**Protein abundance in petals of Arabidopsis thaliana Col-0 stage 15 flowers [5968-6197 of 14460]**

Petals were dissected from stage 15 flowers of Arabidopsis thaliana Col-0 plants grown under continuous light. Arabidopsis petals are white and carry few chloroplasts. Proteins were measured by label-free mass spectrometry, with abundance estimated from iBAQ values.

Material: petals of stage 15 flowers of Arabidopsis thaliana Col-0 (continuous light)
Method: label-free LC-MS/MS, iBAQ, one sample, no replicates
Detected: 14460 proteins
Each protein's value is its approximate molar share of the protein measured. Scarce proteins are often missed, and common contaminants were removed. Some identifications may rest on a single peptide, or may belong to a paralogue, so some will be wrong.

At5g15980, Small ribosomal subunit protein mS81 (rPPR8): 12 ppm
At5g51140, RNA pseudouridine synthase 7: 12 ppm
THO2, THO complex subunit 2: 12 ppm
At3g29635, Anthocyanin acyltransferase-like protein: 12 ppm
At5g10900, Serine/threonine-protein phosphatase 7 inactive homolog: 12 ppm
KUA1, Transcription factor KUA1: 12 ppm
At1g43860, At1g43860: 12 ppm
VIP4, Protein LEO1 homolog: 12 ppm
At4g05090, Putative 3'(2'),5'-bisphosphate nucleotidase, mitochondrial: 12 ppm
POX1, Proline dehydrogenase 1, mitochondrial: 12 ppm
PIF4, Transcription factor PIF4: 12 ppm
PUP18, Probable purine permease 18: 12 ppm
At1g11410, G-type lectin S-receptor-like serine/threonine-protein kinase At1g11410: 12 ppm
At5g63290, Radical S-adenosyl methionine domain-containing protein 1, mitochondrial: 12 ppm
AT5G18790: 12 ppm
At5g58410, E3 ubiquitin-protein ligase listerin: 12 ppm
At2g44970, Uncharacterized protein At2g44970: 12 ppm
At1g21660, AT1G21660 protein: 12 ppm
SYP81, Syntaxin-81: 12 ppm
At1g26160, 5'-deoxynucleotidase: 12 ppm
At2g03430, Putative ankyrin: 12 ppm
At5g26110, non-specific serine/threonine protein kinase: 12 ppm
NIT4, Bifunctional nitrilase/nitrile hydratase NIT4: 12 ppm
RRA2, Arabinosyltransferase RRA2: 12 ppm
At4g17280, Cytochrome b561 and DOMON domain-containing protein At4g17280: 12 ppm
MON1, Vacuolar fusion protein MON1 homolog: 12 ppm
At3g47630, Phosphatidate cytidylyltransferase, mitochondrial: 12 ppm
FPA, Flowering time control protein FPA: 12 ppm
NUP96, Nuclear pore complex protein NUP96: 12 ppm
At1g72175, E3 ubiquitin-protein ligase RNF170-like protein (DUF 1232): 12 ppm
PU1, Pullulanase 1, chloroplastic: 12 ppm
THIM, Hydroxyethylthiazole kinase: 12 ppm
At1g06010, Basic leucine zipper/W2 domain protein: 12 ppm
KNAT3, Homeobox protein knotted-1-like 3: 12 ppm
At2g40090, Putative ABC1 protein At2g40090: 12 ppm
At4g32960, BRISC and BRCA1-A complex member 1: 12 ppm
At1g15480, Pentatricopeptide repeat-containing protein At1g15480, mitochondrial: 12 ppm
PAPS1, Nuclear poly(A) polymerase 1: 12 ppm
At5g63280, (thale cress) hypothetical protein: 12 ppm
ELC, Protein ELC: 12 ppm
At3g10020, Plant/protein: 12 ppm
At4g38225, Glycerol kinase: 12 ppm
REC2, Protein REDUCED CHLOROPLAST COVERAGE 2: 12 ppm
At1g47278, IMS import disulfide relay-system CHCH-CHCH-like Cx9C domain-containing protein: 12 ppm
CPK9, Calcium-dependent protein kinase 9: 12 ppm
At3g09540, Pectate lyase: 12 ppm
At1g73200, SMP-LTD domain-containing protein: 12 ppm
HSP90-1, Heat shock protein 90-1: 12 ppm
FIP2, FH protein interacting protein FIP2: 12 ppm
PABN3, Polyadenylate-binding protein 3: 12 ppm
FTSHI4, Probable inactive ATP-dependent zinc metalloprotease FTSHI 4, chloroplastic: 12 ppm
ROD1, Phosphatidylcholine:diacylglycerol cholinephosphotransferase 1: 12 ppm
At1g79640, Protein kinase superfamily protein: 12 ppm
At1g51240, F11M15.10 protein: 12 ppm
At2g32850, non-specific serine/threonine protein kinase: 12 ppm
POLD1, DNA polymerase delta catalytic subunit: 12 ppm
GRXS14, Monothiol glutaredoxin-S14, chloroplastic: 12 ppm
DGD2, Digalactosyldiacylglycerol synthase 2, chloroplastic: 12 ppm
POT7, Potassium transporter 7: 12 ppm
At2g36360, AT2G36360 protein: 12 ppm
At1g64710, Alcohol dehydrogenase-like 4: 12 ppm
UBP8, Ubiquitin carboxyl-terminal hydrolase 8: 12 ppm
At3g44190, FAD/NAD(P)-binding oxidoreductase family protein: 12 ppm
AT3G17750: 12 ppm
RS40, Serine/arginine-rich splicing factor RS40: 12 ppm
SHM7, Serine hydroxymethyltransferase 7: 12 ppm
CRK4, CDPK-related kinase 4: 12 ppm
WNK1, Serine/threonine-protein kinase WNK1: 12 ppm
At3g03560, Uncharacterized protein: 12 ppm
ECI1, Enoyl-CoA delta isomerase 1, peroxisomal: 12 ppm
PAT07, Probable protein S-acyltransferase 7: 12 ppm
CPL1, RNA polymerase II C-terminal domain phosphatase-like 1: 12 ppm
PDL2, Pterin-4-alpha-carbinolamine dehydratase 2, mitochondrial: 12 ppm
At5g42320, Zn-dependent exopeptidases superfamily protein: 12 ppm
NUP107, Nuclear pore complex protein NUP107: 12 ppm
NAT12, Nucleobase-ascorbate transporter 12: 12 ppm
At4g25180, At4g25180: 12 ppm
PAT10, Protein S-acyltransferase 10: 12 ppm
CDS2, Phosphatidate cytidylyltransferase 2: 12 ppm
At3g48980, Uncharacterized protein At3g48980: 12 ppm
At4g11270, Uncharacterized protein At4g11270: 11 ppm
At2g44260, DUF946 family protein (DUF946): 11 ppm
PUR3, Phosphoribosylglycinamide formyltransferase, chloroplastic: 11 ppm
At1g76440, (thale cress) hypothetical protein: 11 ppm
At4g18230, UDP-N-acetylglucosamine transferase subunit ALG14: 11 ppm
At1g06200, Peptidase S24/S26A/S26B/S26C family protein: 11 ppm
XK1, D-ribulose kinase: 11 ppm
NAKR1, Protein SODIUM POTASSIUM ROOT DEFECTIVE 1: 11 ppm
At2g44760, Dihydroorotate dehydrogenase (DUF3598): 11 ppm
TOM20-4, Mitochondrial import receptor subunit TOM20-4: 11 ppm
At5g20140, (thale cress) hypothetical protein: 11 ppm
SGR1, Magnesium dechelatase SGR1, chloroplastic: 11 ppm
MED18, Mediator of RNA polymerase II transcription subunit 18: 11 ppm
At1g78915, At1g78915: 11 ppm
At1g63610, Uncharacterized protein: 11 ppm
At1g02150, Pentatricopeptide repeat-containing protein At1g02150: 11 ppm
PUB13, U-box domain-containing protein 13: 11 ppm
MKP1, Protein-tyrosine-phosphatase MKP1: 11 ppm
At5g15680, (thale cress) hypothetical protein: 11 ppm
PRP38, Pre-mRNA-splicing factor 38: 11 ppm
EER5, Enhanced ethylene response protein 5: 11 ppm
At5g15780, Proline-rich protein: 11 ppm
SS3, Starch synthase 3, chloroplastic/amyloplastic: 11 ppm
At2g05260, (thale cress) hypothetical protein: 11 ppm
VCR, Varicose-related protein: 11 ppm
RABA2B, Ras-related protein RABA2b: 11 ppm
CIPK9, CBL-interacting serine/threonine-protein kinase 9: 11 ppm
TIC32, Short-chain dehydrogenase TIC 32, chloroplastic: 11 ppm
At4g33480, At4g33480: 11 ppm
At2g19400, non-specific serine/threonine protein kinase: 11 ppm
MAPR4, Membrane-associated progesterone-binding protein 4: 11 ppm
CM3, Chorismate mutase 3, chloroplastic: 11 ppm
At2g20010, Gls protein (DUF810): 11 ppm
At1g08040, Trimethylguanosine synthase (DUF707): 11 ppm
At3g21360, Clavaminate synthase-like protein At3g21360: 11 ppm
At1g70100, Neurofilament heavy protein: 11 ppm
AT2G01710: 11 ppm
At1g28570, GDSL esterase/lipase At1g28570: 11 ppm
CYP71B20, Cytochrome P450 71B20: 11 ppm
PAI2, N-(5'-phosphoribosyl)anthranilate isomerase 2, chloroplastic: 11 ppm
AT5G39870: 11 ppm
TPS1, Alpha,alpha-trehalose-phosphate synthase [UDP-forming] 1: 11 ppm
FTIP1, FT-interacting protein 1: 11 ppm
At5g22120, Uncharacterized protein At5g22120: 11 ppm
HIPP05, Heavy metal-associated isoprenylated plant protein 5: 11 ppm
At2g15270, PRKR-interacting protein 1: 11 ppm
AT5G17900: 11 ppm
At1g26750, Small ribosomal subunit protein mS23: 11 ppm
At4g16580, Probable protein phosphatase 2C 55: 11 ppm
At1g31940, Cystic fibrosis transmembrane conductance regulator: 11 ppm
VPS32.1, Vacuolar protein sorting-associated protein 32 homolog 1: 11 ppm
At1g02890, AAA+ ATPase domain-containing protein: 11 ppm
EXO70B1, Exocyst complex component EXO70B1: 11 ppm
ASG2, Protein ALTERED SEED GERMINATION 2: 11 ppm
At5g67290, Uncharacterized protein At5g67290: 11 ppm
CML25, Probable calcium-binding protein CML25: 11 ppm
CYP98A3, Cytochrome P450 98A3: 11 ppm
KPHMT2, 3-methyl-2-oxobutanoate hydroxymethyltransferase 2, mitochondrial: 11 ppm
AT5G22430: 11 ppm
BGAL7, Beta-galactosidase 7: 11 ppm
NAR1, Protein NAR1: 11 ppm
SMP2, Pre-mRNA-splicing factor SLU7-B: 11 ppm
At2g37460, WAT1-related protein At2g37460: 11 ppm
EFM, Myb family transcription factor EFM: 11 ppm
MIEL1, E3 ubiquitin-protein ligase MIEL1: 11 ppm
At2g12462, Sterile alpha motif (SAM) domain protein: 11 ppm
APX5, L-ascorbate peroxidase 5, peroxisomal: 11 ppm
RIN4, RPM1-interacting protein 4: 11 ppm
At3g05760, AT3g05760/F10A16_5: 11 ppm
At1g09910, rhamnogalacturonan endolyase: 11 ppm
At2g37160, Uncharacterized protein At2g37160: 11 ppm
AAO3, Abscisic-aldehyde oxidase: 11 ppm
INT1, Inositol transporter 1: 11 ppm
UGT73B1, UDP-glycosyltransferase 73B1: 11 ppm
HAG1, Histone acetyltransferase GCN5: 11 ppm
At4g17480, Alpha/beta-Hydrolases superfamily protein: 11 ppm
NUP214, Nuclear pore complex protein NUP214: 11 ppm
NERD, Zinc finger CCCH domain-containing protein 19: 11 ppm
PME31, Pectinesterase 31: 11 ppm
IQD30, Protein IQ-DOMAIN 30: 11 ppm
AHL9, AT-hook motif nuclear-localized protein 9: 11 ppm
NEDD1, Protein NEDD1: 11 ppm
At5g57120, Srp40 C-terminal domain-containing protein: 11 ppm
BGLU10, Beta-glucosidase 10: 11 ppm
NAC055, NAC domain-containing protein 55: 11 ppm
At1g29700, (thale cress) hypothetical protein: 11 ppm
CKA1, Casein kinase II subunit alpha-1: 11 ppm
At1g73460, Uncharacterized protein At1g73460: 11 ppm
NPSN12, Novel plant SNARE 12: 11 ppm
RPL35C, Large ribosomal subunit protein uL29x: 11 ppm
GOS11, Golgi SNAP receptor complex member 1-1: 11 ppm
At2g04410, RPM1-interacting protein 4 (RIN4) family protein: 11 ppm
At4g20720, GD3B: 11 ppm
At3g05190, Branched-chain-amino-acid aminotransferase-like protein 1: 11 ppm
PER67, Peroxidase 67: 11 ppm
RH41, DEAD-box ATP-dependent RNA helicase 41: 11 ppm
PHOX3, Protein PHOX3: 11 ppm
At1g12500, Probable sugar phosphate/phosphate translocator At1g12500: 11 ppm
At4g06599, Ubiquitin-like domain-containing CTD phosphatase: 11 ppm
PEX3-1, Peroxisome biogenesis protein 3-1: 11 ppm
At3g09350, Fes1A: 11 ppm
XRCC4, DNA repair protein XRCC4: 11 ppm
SEC15A, Exocyst complex component SEC15A: 11 ppm
ARD2, Acireductone dioxygenase 2: 11 ppm
At3g16230, AT3G16230 protein: 11 ppm
CID12, Polyadenylate-binding protein-interacting protein 12: 11 ppm
ABCC2, ABC transporter C family member 2: 11 ppm
FLN1, Fructokinase-like 1, chloroplastic: 11 ppm
At3g24315, Sec20 C-terminal domain-containing protein: 11 ppm
At1g26170, ARM repeat superfamily protein: 11 ppm
AT5G05060: 11 ppm
LCR4, Putative defensin-like protein 148: 11 ppm
AT5G46940: 11 ppm
At1g66080, Uncharacterized protein: 11 ppm
BGAL5, Beta-galactosidase 5: 11 ppm
ABCC4, ABC transporter C family member 4: 11 ppm
SSP5: 11 ppm
PRT1, E3 ubiquitin-protein ligase PRT1: 11 ppm
NAC041, NAC domain-containing protein 41: 11 ppm
At2g05250, Uncharacterized protein At2g05250: 11 ppm
TFCD, Tubulin-folding cofactor D: 11 ppm
WIT2, WPP domain-interacting tail-anchored protein 2: 11 ppm
MAP70.2, Microtubule-associated protein 70-2: 11 ppm
OFUT31, O-fucosyltransferase 31: 11 ppm
At3g62330, Zinc knuckle (CCHC-type) family protein: 11 ppm
FTCD-L, Formiminotransferase cyclodeaminase-like protein: 11 ppm
OFUT30, O-fucosyltransferase 30: 11 ppm
AIG2LC, AIG2-like protein C: 11 ppm
At5g38360, Uncharacterized protein At5g38360: 11 ppm
AT1G24560: 11 ppm
3BETAHSD/D1, 3beta-hydroxysteroid-dehydrogenase/decarboxylase isoform 1: 11 ppm
ELP4, Elongator complex protein 4: 11 ppm
At5g64380, fructose-bisphosphatase: 11 ppm
At1g66900, (thale cress) hypothetical protein: 11 ppm
At5g66330, Leucine-rich repeat (LRR) family protein: 11 ppm
At4g26965, NADH dehydrogenase [ubiquinone] 1 alpha subcomplex subunit 12: 11 ppm
MRS2-2, Magnesium transporter MRS2-2: 11 ppm
At1g67325, RanBP2-type zinc finger protein At1g67325: 11 ppm
SAC1, Phosphatidylinositol-3-phosphatase SAC1: 11 ppm
AT1G61990: 11 ppm
At1g77330, 1-aminocyclopropane-1-carboxylate oxidase 5: 11 ppm
XTH19, Xyloglucan endotransglucosylase/hydrolase protein 19: 11 ppm
TAF5, Transcription initiation factor TFIID subunit 5: 11 ppm
At1g27900, Probable pre-mRNA-splicing factor ATP-dependent RNA helicase DEAH4: 11 ppm
At1g27100, (thale cress) hypothetical protein: 11 ppm
AT5G40660: 11 ppm
AT5G10700: 11 ppm
At1g72170, MICOS complex subunit Mic10: 11 ppm
At1g17350, Probable complex I intermediate-associated protein 30: 11 ppm
GHS1: 11 ppm